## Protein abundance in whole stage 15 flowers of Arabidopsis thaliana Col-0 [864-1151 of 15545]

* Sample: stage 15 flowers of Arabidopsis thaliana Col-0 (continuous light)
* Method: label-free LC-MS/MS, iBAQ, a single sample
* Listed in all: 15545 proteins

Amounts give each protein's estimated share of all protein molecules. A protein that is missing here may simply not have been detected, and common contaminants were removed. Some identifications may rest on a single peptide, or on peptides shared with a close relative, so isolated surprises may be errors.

| rank | symbol | description | share (ppm) |
| --- | --- | --- | --- |
| 864 | GSTL3 | Glutathione S-transferase L3 | 250 |
| 865 | QCR7-1 | Cytochrome b-c1 complex subunit 7-1, mitochondrial | 250 |
| 866 | TIF3C1 | Eukaryotic translation initiation factor 3 subunit C | 250 |
| 867 | TIF3K1 | Eukaryotic translation initiation factor 3 subunit K | 250 |
| 868 | PBB1 | Proteasome subunit beta type-7-A | 250 |
| 869 | RABC1 | Ras-related protein RABC1 | 250 |
| 870 | RSZ22 | Serine/arginine-rich splicing factor RSZ22 | 250 |
| 871 | HEMC | Porphobilinogen deaminase, chloroplastic | 250 |
| 872 | HSP70-2 | Heat shock 70 kDa protein 2 | 250 |
| 873 | AT3G07480 |  | 250 |
| 874 | CYTB5-B | Cytochrome b5 isoform B | 250 |
| 875 | CSP41A | Chloroplast stem-loop binding protein of 41 kDa a, chloroplastic | 250 |
| 876 | PCK1 | Phosphoenolpyruvate carboxykinase (ATP) 1 | 250 |
| 877 | UVR8 | Ultraviolet-B receptor UVR8 | 250 |
| 878 | SDH | Sorbitol dehydrogenase | 250 |
| 879 | PATL4 | Patellin-4 | 250 |
| 880 | RPP2B | Large ribosomal subunit protein P2y | 250 |
| 881 | PAE7 | Pectin acetylesterase 7 | 250 |
| 882 | CYP19-4 | Peptidyl-prolyl cis-trans isomerase CYP19-4 | 250 |
| 883 | AAE3 | Oxalate--CoA ligase | 250 |
| 884 | DAPF | Diaminopimelate epimerase, chloroplastic | 250 |
| 885 | AT5G13420 |  | 250 |
| 886 | EMB3003 | Dihydrolipoyllysine-residue acetyltransferase component 5 of pyruvate dehydrogenase complex, chloroplastic | 250 |
| 887 | At5g14910 | AT5g14910/F2G14_30 | 250 |
| 888 | atpE | ATP synthase epsilon chain, chloroplastic | 250 |
| 889 | At3g28220 | AT3g28220/T19D11_3 | 250 |
| 890 | RAD23D | Ubiquitin receptor RAD23d | 250 |
| 891 | At1g09640 | Probable elongation factor 1-gamma 1 | 250 |
| 892 | At3g56130 | Lipoyl-binding domain-containing protein | 250 |
| 893 | At3g28810 | DUF1216 domain-containing protein | 250 |
| 894 | At2g20490 | H/ACA ribonucleoprotein complex subunit 3-like protein | 250 |
| 895 | APPB1 |  | 250 |
| 896 | RPL35B | Large ribosomal subunit protein uL29y | 250 |
| 897 | RPN1A | 26S proteasome non-ATPase regulatory subunit 2 homolog A | 250 |
| 898 | MTHFR2 | Methylenetetrahydrofolate reductase (NADH) 2 | 250 |
| 899 | At1g26850 | Probable methyltransferase PMT2 | 250 |
| 900 | PBC1 | Proteasome subunit beta type-3-A | 240 |
| 901 | RPS17 | Small ribosomal subunit protein uS17c | 240 |
| 902 | accD | Acetyl-coenzyme A carboxylase carboxyl transferase subunit beta, chloroplastic | 240 |
| 903 | GRF6 | 14-3-3-like protein G-BOX factor 14 lambda | 240 |
| 904 | At1g09620 | Leucine--tRNA ligase, cytoplasmic | 240 |
| 905 | STR4 | Rhodanese-like domain-containing protein 4, chloroplastic | 240 |
| 906 | CSY2 | Citrate synthase 2, peroxisomal | 240 |
| 907 | LOX1 | Linoleate 9S-lipoxygenase 1 | 240 |
| 908 | SBT1.6 | Subtilisin-like protease SBT1.6 | 240 |
| 909 | PHS2 | Alpha-glucan phosphorylase 2, cytosolic | 240 |
| 910 | RH11 | DEAD-box ATP-dependent RNA helicase 11 | 240 |
| 911 | PFP-ALPHA2 | Pyrophosphate--fructose 6-phosphate 1-phosphotransferase subunit alpha 2 | 240 |
| 912 | TS1 | Threonine synthase 1, chloroplastic | 240 |
| 913 | At2g45640 | Histone deacetylase complex subunit SAP18 | 240 |
| 914 | rpl16 | Large ribosomal subunit protein uL16c | 240 |
| 915 | CP29B | RNA-binding protein CP29B, chloroplastic | 240 |
| 916 | AT1G29250 |  | 240 |
| 917 | RBP45A | Polyadenylate-binding protein RBP45A | 240 |
| 918 | At5g24165 | (thale cress) hypothetical protein | 240 |
| 919 | At5g06290 | 2-Cys peroxiredoxin BAS1-like, chloroplastic | 240 |
| 920 | At3g11780 | MD-2-related lipid recognition domain-containing protein / ML domain-containing protein | 240 |
| 921 | CYP19-2 | Peptidyl-prolyl cis-trans isomerase CYP19-2 | 240 |
| 922 | PYRE-F | Uridine 5'-monophosphate synthase | 240 |
| 923 | AKR2B | Ankyrin repeat domain-containing protein 2B | 240 |
| 924 | RPT5B | 26S proteasome regulatory subunit 6A homolog B | 240 |
| 925 | RPT6A | 26S proteasome regulatory subunit 8 homolog A | 240 |
| 926 | At2g19940 | Probable N-acetyl-gamma-glutamyl-phosphate reductase, chloroplastic | 240 |
| 927 | SYT1 | Synaptotagmin-1 | 240 |
| 928 | CYOP | Probable cytosolic oligopeptidase A | 240 |
| 929 | PAB4 | Polyadenylate-binding protein 4 | 240 |
| 930 | PRS4 | Ribose-phosphate pyrophosphokinase 4 | 240 |
| 931 | RPN12A | 26S proteasome non-ATPase regulatory subunit 8 homolog A | 240 |
| 932 | RPN8A | 26S proteasome non-ATPase regulatory subunit 7 homolog A | 240 |
| 933 | AT2G30200 |  | 240 |
| 934 | TUBB7 | Tubulin beta-7 chain | 240 |
| 935 | At3g63540 | Thylakoid lumenal 19 kDa protein, chloroplastic | 240 |
| 936 | TSN2 | Ribonuclease TUDOR 2 | 230 |
| 937 | PDH-E1 BETA | Pyruvate dehydrogenase E1 component subunit beta-2, chloroplastic | 230 |
| 938 | AT5G56350 |  | 230 |
| 939 | At4g24830 | Argininosuccinate synthase, chloroplastic | 230 |
| 940 | At5g27470 | Serine--tRNA ligase, cytoplasmic | 230 |
| 941 | GGP1 | Gamma-glutamyl peptidase 1 | 230 |
| 942 | ASP5 | Aspartate aminotransferase, chloroplastic | 230 |
| 943 | BOU | Mitochondrial carnitine/acylcarnitine carrier-like protein | 230 |
| 944 | RABG3F | Ras-related protein RABG3f | 230 |
| 945 | TIF3A1 | Eukaryotic translation initiation factor 3 subunit A | 230 |
| 946 | At5g01750 | Protein LURP-one-related 15 | 230 |
| 947 | ARL8A | ADP-ribosylation factor-like protein 8a | 230 |
| 948 | RPN6 | 26S proteasome non-ATPase regulatory subunit 11 homolog | 230 |
| 949 | CARA | Carbamoyl phosphate synthase small chain, chloroplastic | 230 |
| 950 | EIF4A3 | Eukaryotic initiation factor 4A-III homolog | 230 |
| 951 | CPEFG | Elongation factor G, chloroplastic | 230 |
| 952 | At5g47890 | NADH dehydrogenase [ubiquinone] 1 alpha subcomplex subunit 2 | 230 |
| 953 | At3g26450 | Major latex protein, putative | 230 |
| 954 | At5g13450 | ATP synthase subunit O, mitochondrial | 230 |
| 955 | IPP1 | Isopentenyl-diphosphate Delta-isomerase I, chloroplastic | 230 |
| 956 | SCPL35 | Serine carboxypeptidase-like 35 | 230 |
| 957 | CCT3 | T-complex protein 1 subunit gamma | 230 |
| 958 | SPR1 | Protein SPIRAL1 | 230 |
| 959 | SCPL51 | Serine carboxypeptidase-like 51 | 230 |
| 960 | GASA10 | Gibberellin-regulated protein 10 | 230 |
| 961 | petB | Cytochrome b6 | 230 |
| 962 | TL29 | Thylakoid lumenal 29 kDa protein, chloroplastic | 230 |
| 963 | RPL4 | Large ribosomal subunit protein uL4c | 230 |
| 964 | HCF136 | Photosystem II stability/assembly factor HCF136, chloroplastic | 230 |
| 965 | EMB1144 | Chorismate synthase, chloroplastic | 230 |
| 966 | ACLA-3 | ATP-citrate synthase alpha chain protein 3 | 230 |
| 967 | APT3 | Adenine phosphoribosyltransferase 3 | 230 |
| 968 | AGO4 | Protein argonaute 4 | 230 |
| 969 | PPC2 | Phosphoenolpyruvate carboxylase 2 | 230 |
| 970 | At4g36195 | Prolyl carboxypeptidase like protein | 230 |
| 971 | MSI4 | WD-40 repeat-containing protein MSI4 | 230 |
| 972 | AGT2 | Alanine--glyoxylate aminotransferase 2 homolog 1, mitochondrial | 230 |
| 973 | RPT4A | 26S proteasome regulatory subunit 10B homolog A | 220 |
| 974 | TOC75-3 | Protein TOC75-3, chloroplastic | 220 |
| 975 | At3g11710 | Lysine--tRNA ligase, cytoplasmic | 220 |
| 976 | STR1 | Thiosulfate/3-mercaptopyruvate sulfurtransferase 1, mitochondrial | 220 |
| 977 | GLX2-2 | Hydroxyacylglutathione hydrolase cytoplasmic | 220 |
| 978 | PHS1 | Alpha-glucan phosphorylase 1 | 220 |
| 979 | SAL1 | 3'(2'),5'-bisphosphate nucleotidase 1 | 220 |
| 980 | At1g06550 | 3-hydroxyisobutyryl-CoA hydrolase-like protein 5 | 220 |
| 981 | APM1 | Aminopeptidase M1 | 220 |
| 982 | PMDH2 | Malate dehydrogenase 2, peroxisomal | 220 |
| 983 | At4g30220 | Probable small nuclear ribonucleoprotein F | 220 |
| 984 | HPR | Glycerate dehydrogenase HPR, peroxisomal | 220 |
| 985 | AT5G60160 |  | 220 |
| 986 | CAP1 | Cyclase-associated protein 1 | 220 |
| 987 | At2g21250 | NAD(P)-linked oxidoreductase superfamily protein | 220 |
| 988 | IBI1 | Aspartate--tRNA ligase 2, cytoplasmic | 220 |
| 989 | CCT6B | T-complex protein 1 subunit zeta 2 | 220 |
| 990 | At5g24490 | 30S ribosomal protein | 220 |
| 991 | RPL9 | Large ribosomal subunit protein bL9c | 220 |
| 992 | PDCB2 | PLASMODESMATA CALLOSE-BINDING PROTEIN 2 | 220 |
| 993 | GRF3 | 14-3-3-like protein GF14 psi | 220 |
| 994 | rps11 | Small ribosomal subunit protein uS11c | 220 |
| 995 | ML3 | MD-2-related lipid-recognition protein 3 | 220 |
| 996 | PER17 | Peroxidase 17 | 220 |
| 997 | At2g40660 | Nucleic acid-binding, OB-fold-like protein | 220 |
| 998 | FUM2 | Fumarate hydratase 2 | 220 |
| 999 | RAD52-2 | DNA repair RAD52-like protein 2, chloroplastic | 220 |
| 1000 | FLA2 | Fasciclin-like arabinogalactan protein 2 | 220 |
| 1001 | rps4 | Small ribosomal subunit protein uS4c | 220 |
| 1002 | GLY3 | Persulfide dioxygenase ETHE1 homolog, mitochondrial | 220 |
| 1003 | At5g01650 | Tautomerase/MIF superfamily protein | 220 |
| 1004 | PMM | Phosphomannomutase | 220 |
| 1005 | EXL4 | Protein EXORDIUM-like 4 | 220 |
| 1006 | At4g00585 | Transmembrane protein | 220 |
| 1007 | CCT1 | T-complex protein 1 subunit alpha | 220 |
| 1008 | PGD3 | 6-phosphogluconate dehydrogenase, decarboxylating 3, chloroplastic | 220 |
| 1009 | ALDH5F1 | Succinate-semialdehyde dehydrogenase, mitochondrial | 220 |
| 1010 | ATTI3 | Defensin-like protein 194 | 220 |
| 1011 | RPS7B | Small ribosomal subunit protein eS7y | 220 |
| 1012 | At3g12260 | NADH dehydrogenase [ubiquinone] 1 alpha subcomplex subunit 6 | 220 |
| 1013 | At3g11930 | UspA domain-containing protein | 220 |
| 1014 | CYP18-2 | Peptidyl-prolyl cis-trans isomerase CYP18-2 | 220 |
| 1015 | At2g29340 | Tropinone reductase homolog At2g29340 | 210 |
| 1016 | At3g23300 | Probable methyltransferase PMT1 | 210 |
| 1017 | PXG7 | Probable peroxygenase 7 | 210 |
| 1018 | ARD3 | Acireductone dioxygenase 3 | 210 |
| 1019 | GLN1-1 | Glutamine synthetase cytosolic isozyme 1-1 | 210 |
| 1020 | WPP2 | WPP domain-containing protein 2 | 210 |
| 1021 | PAP3 | Probable plastid-lipid-associated protein 3, chloroplastic | 210 |
| 1022 | At1g29880 | Glycine--tRNA ligase, mitochondrial 1 | 210 |
| 1023 | HOP1 | Hsp70-Hsp90 organizing protein 1 | 210 |
| 1024 | At2g35010 | Thioredoxin O1, mitochondrial | 210 |
| 1025 | At5g06060 | Tropinone reductase homolog At5g06060 | 210 |
| 1026 | CCT5 | T-complex protein 1 subunit epsilon | 210 |
| 1027 | At1g66430 | Probable fructokinase-6, chloroplastic | 210 |
| 1028 | PGI1 | Glucose-6-phosphate isomerase 1, chloroplastic | 210 |
| 1029 | PRP19B | Pre-mRNA-processing factor 19 homolog 2 | 210 |
| 1030 | CWINV2 | Beta-fructofuranosidase, insoluble isoenzyme CWINV2 | 210 |
| 1031 | RHM1 | Trifunctional UDP-glucose 4,6-dehydratase/UDP-4-keto-6-deoxy-D-glucose 3,5-epimerase/UDP-4-keto-L-rhamnose-reductase RHM1 | 210 |
| 1032 | TRX2 | Thioredoxin H2 | 210 |
| 1033 | RPT2A | 26S proteasome regulatory subunit 4 homolog A | 210 |
| 1034 | NAD-ME2 | NAD-dependent malic enzyme 2, mitochondrial | 210 |
| 1035 | At1g70730 | Probable phosphoglucomutase, cytoplasmic 2 | 210 |
| 1036 | RPS3A | Small ribosomal subunit protein uS3z | 210 |
| 1037 | FUM1 | Fumarate hydratase 1, mitochondrial | 210 |
| 1038 | NAD9 | NADH dehydrogenase [ubiquinone] iron-sulfur protein 3 | 210 |
| 1039 | TPP2 | Tripeptidyl-peptidase 2 | 210 |
| 1040 | XK2 | Xylulose kinase 2 | 210 |
| 1041 | Y14 | RNA-binding protein Y14 | 210 |
| 1042 | SCPL25 | Serine carboxypeptidase-like 25 | 210 |
| 1043 | MVD1 | Diphosphomevalonate decarboxylase MVD1, peroxisomal | 210 |
| 1044 | VDAC4 | Mitochondrial outer membrane protein porin 4 | 210 |
| 1045 | PIN1 | Peptidyl-prolyl cis-trans isomerase Pin1 | 210 |
| 1046 | SMT2 | 24-methylenesterol C-methyltransferase 2 | 210 |
| 1047 | GSH1 | Glutamate--cysteine ligase, chloroplastic | 210 |
| 1048 | PURA | Adenylosuccinate synthetase, chloroplastic | 210 |
| 1049 | HOP2 | Hsp70-Hsp90 organizing protein 2 | 210 |
| 1050 | At1g20050 | Probable 3-beta-hydroxysteroid-Delta(8),Delta(7)-isomerase | 210 |
| 1051 | DPE2 | 4-alpha-glucanotransferase DPE2 | 210 |
| 1052 | DSK2B | Ubiquitin domain-containing protein DSK2b | 210 |
| 1053 | At1g78830 | EP1-like glycoprotein 2 | 210 |
| 1054 | At2g03510 | Expressed protein | 210 |
| 1055 | BCCP1 | Biotin carboxyl carrier protein of acetyl-CoA carboxylase 1, chloroplastic | 210 |
| 1056 | TIC110 | Protein TIC110, chloroplastic | 210 |
| 1057 | ENODL17 | Early nodulin-like protein 17 | 210 |
| 1058 | PREP1 | Presequence protease 1, chloroplastic/mitochondrial | 200 |
| 1059 | HAT | Zinc finger BED domain-containing protein DAYSLEEPER | 200 |
| 1060 | ERDJ3B | DnaJ protein ERDJ3B | 200 |
| 1061 | FBA6 | Fructose-bisphosphate aldolase 6, cytosolic | 200 |
| 1062 | NSP5 | Thiohydroximate-O-sulfate sulfur/sulfate-lyase (nitrile-forming) NSP5 | 200 |
| 1063 | ANN1 | Annexin D1 | 200 |
| 1064 | VPS29 | Vacuolar protein sorting-associated protein 29 | 200 |
| 1065 | LKHA4 | Leucine aminopeptidase | 200 |
| 1066 | At1g75040 | Pathogenesis-related protein 5 | 200 |
| 1067 | DJ1B | Protein DJ-1 homolog B | 200 |
| 1068 | CDA1 | Cytidine deaminase 1 | 200 |
| 1069 | NAP1;1 | Nucleosome assembly protein 1;1 | 200 |
| 1070 | RPL11 | Large ribosomal subunit protein uL11c | 200 |
| 1071 | MAP65-1 | 65-kDa microtubule-associated protein 1 | 200 |
| 1072 | At3g55290 | (thale cress) hypothetical protein | 200 |
| 1073 | HP30-2 | Chloroplastic import inner membrane translocase subunit HP30-2 | 200 |
| 1074 | At3g59480 | Probable fructokinase-4 | 200 |
| 1075 | PSL5 | Probable glucan 1,3-alpha-glucosidase | 200 |
| 1076 | SCPL48 | Serine carboxypeptidase-like 48 | 200 |
| 1077 | CYT1 | Mannose-1-phosphate guanylyltransferase 1 | 200 |
| 1078 | At1g77710 | Ubiquitin-fold modifier 1 | 200 |
| 1079 | HACL | 2-hydroxyacyl-CoA lyase | 200 |
| 1080 | ACA3 | Alpha carbonic anhydrase 3 | 200 |
| 1081 | CPK3 | Calcium-dependent protein kinase 3 | 200 |
| 1082 | ARGAH2 | Arginase 2, chloroplastic/mitochondrial | 200 |
| 1083 | KAS2 | 3-oxoacyl-[acyl-carrier-protein] synthase II, chloroplastic | 200 |
| 1084 | RPS19C | Small ribosomal subunit protein eS19x | 200 |
| 1085 | PME48 | Probable pectinesterase 48 | 200 |
| 1086 | ACP1 | Acyl carrier protein 1, chloroplastic | 200 |
| 1087 | At2g35605 | (thale cress) hypothetical protein | 200 |
| 1088 | HMGS | Hydroxymethylglutaryl-CoA synthase | 200 |
| 1089 | At5g04885 | Uncharacterized protein At5g04885 | 200 |
| 1090 | FKBP16-3 | Peptidyl-prolyl cis-trans isomerase FKBP16-3, chloroplastic | 200 |
| 1091 | COX2 | Cytochrome c oxidase subunit 2 | 200 |
| 1092 | PIP1.4 | Probable aquaporin PIP1-4 | 200 |
| 1093 | CHI3 | Probable chalcone--flavanone isomerase 3 | 200 |
| 1094 | At2g28680 | Cupin type-1 domain-containing protein | 200 |
| 1095 | CHLI2 | Magnesium-chelatase subunit ChlI-2, chloroplastic | 200 |
| 1096 | At3g12800 | Peroxisomal 2,4-dienoyl-CoA reductase [(3E)-enoyl-CoA-producing] | 200 |
| 1097 | PYR4 | Dihydroorotase, mitochondrial | 200 |
| 1098 | DHAR2 | Glutathione S-transferase DHAR2 | 200 |
| 1099 | At2g22230 | 3-hydroxyacyl-[acyl-carrier-protein] dehydratase | 200 |
| 1100 | BCA3 | Beta carbonic anhydrase 3 | 200 |
| 1101 | TRX5 | Thioredoxin H5 | 200 |
| 1102 | At5g12110 | Elongation factor 1-beta 1 | 200 |
| 1103 | RPL13D | Large ribosomal subunit protein eL13x | 200 |
| 1104 | RGGC | RGG repeats nuclear RNA binding protein C | 200 |
| 1105 | BXL1 | Beta-D-xylosidase 1 | 200 |
| 1106 | HSP70-17 | Heat shock 70 kDa protein 17 | 200 |
| 1107 | At5g26710 | Glutamate--tRNA ligase, cytoplasmic | 200 |
| 1108 | SAG12 | Senescence-specific cysteine protease SAG12 | 200 |
| 1109 | PAP1 | Probable plastid-lipid-associated protein 1, chloroplastic | 190 |
| 1110 | OST3B | Probable dolichyl-diphosphooligosaccharide--protein glycosyltransferase subunit 3B | 190 |
| 1111 | CCD1 | Carotenoid 9,10(9',10')-cleavage dioxygenase 1 | 190 |
| 1112 | CLPP5 | ATP-dependent Clp protease proteolytic subunit 5, chloroplastic | 190 |
| 1113 | ATPD | ATP synthase subunit delta, chloroplastic | 190 |
| 1114 | UGT89C1 | Flavonol 7-O-rhamnosyltransferase | 190 |
| 1115 | RPS16-1 | Small ribosomal subunit protein bS16cy | 190 |
| 1116 | At1g30630 | Coatomer subunit epsilon-1 | 190 |
| 1117 | At4g09670 | Uncharacterized oxidoreductase At4g09670 | 190 |
| 1118 | At2g31490 | At2g31490 | 190 |
| 1119 | MAGO | Protein mago nashi homolog | 190 |
| 1120 | At1g65270 | ER membrane protein complex subunit 10 | 190 |
| 1121 | At4g02250 | Plant invertase/pectin methylesterase inhibitor superfamily protein | 190 |
| 1122 | RGGB | RGG repeats nuclear RNA binding protein B | 190 |
| 1123 | TIF3E1 | Eukaryotic translation initiation factor 3 subunit E | 190 |
| 1124 | At4g23895 | AT4G23895 protein | 190 |
| 1125 | VHA-H | V-type proton ATPase subunit H | 190 |
| 1126 | AKR2A | Ankyrin repeat domain-containing protein 2A | 190 |
| 1127 | GSTF2 | Glutathione S-transferase F2 | 190 |
| 1128 | ACR11 | ACT domain-containing protein ACR11 | 190 |
| 1129 | PIP1-1 | Aquaporin PIP1-1 | 190 |
| 1130 | ALDH6B2 | Methylmalonate-semialdehyde dehydrogenase [acylating], mitochondrial | 190 |
| 1131 | ACS | Acetyl-coenzyme A synthetase, chloroplastic/glyoxysomal | 190 |
| 1132 | MORF8 | Multiple organellar RNA editing factor 8, chloroplastic/mitochondrial | 190 |
| 1133 | PER9 | Peroxidase 9 | 190 |
| 1134 | At5g63680 | Pyruvate kinase | 190 |
| 1135 | At2g27730 | Uncharacterized protein At2g27730, mitochondrial | 190 |
| 1136 | PETs | Polyprotein of EF-Ts, chloroplastic | 190 |
| 1137 | RH38 | DEAD-box ATP-dependent RNA helicase 38 | 190 |
| 1138 | PPL1 | PsbP-like protein 1, chloroplastic | 190 |
| 1139 | MIRO1 | Mitochondrial Rho GTPase 1 | 190 |
| 1140 | GSTF10 | Glutathione S-transferase F10 | 190 |
| 1141 | OPR3 | 12-oxophytodienoate reductase 3 | 190 |
| 1142 | At4g21105 | Cytochrome-c oxidase/ electron carrier | 190 |
| 1143 | GDPDL4 | Glycerophosphodiester phosphodiesterase GDPDL4 | 190 |
| 1144 | At2g21530 | At2g21530 | 190 |
| 1145 | FKBP15-2 | Peptidyl-prolyl cis-trans isomerase FKBP15-2 | 190 |
| 1146 | At3g57890 | TBCC domain-containing protein 1 | 190 |
| 1147 | PAB8 | Polyadenylate-binding protein 8 | 190 |
| 1148 | At5g22880 | Histone H2B.10 | 190 |
| 1149 | At4g32260 | ATPase b'-subunit | 190 |
| 1150 | AGO9 | Protein argonaute 9 | 190 |
| 1151 | VLN2 | Villin-2 | 190 |